== Targeted plasma metabolome of COVID-19 convalescents with faded versus retained anti-RBD antibodies ==

Fasting plasma was collected 40–70 days after symptom onset from people who had recovered from COVID-19. They were split by an anti-SARS-CoV-2 receptor-binding-domain IgG ELISA into those who still had detectable antibodies and those whose antibodies had rapidly faded. Metabolites were quantified against standard calibration curves with a targeted triple-quadrupole panel that covers amino acids, organic acids, bile acids, fatty acids, acylcarnitines and microbial aromatic acids.

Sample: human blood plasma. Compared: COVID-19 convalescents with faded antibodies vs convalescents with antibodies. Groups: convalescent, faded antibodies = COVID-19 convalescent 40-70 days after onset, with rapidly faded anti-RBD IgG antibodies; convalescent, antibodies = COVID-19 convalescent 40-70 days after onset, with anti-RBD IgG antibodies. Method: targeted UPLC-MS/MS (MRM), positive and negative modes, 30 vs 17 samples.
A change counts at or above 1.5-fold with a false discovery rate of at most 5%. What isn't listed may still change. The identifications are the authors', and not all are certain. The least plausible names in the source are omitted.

Of 147 compounds tested, none was higher and 1 lower in “convalescent, faded antibodies” than in “convalescent, antibodies”.

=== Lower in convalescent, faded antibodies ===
4-Hydroxyphenylacetic acid | 2.5×, 27/29 agree, q=0.04

4-Hydroxyphenylacetic acid is about 2.5-fold lower in people whose antibodies faded. This aromatic acid comes largely from gut-bacterial breakdown of tyrosine and dietary polyphenols. Its level may therefore reflect differences in diet or gut microbiota as well as immune status.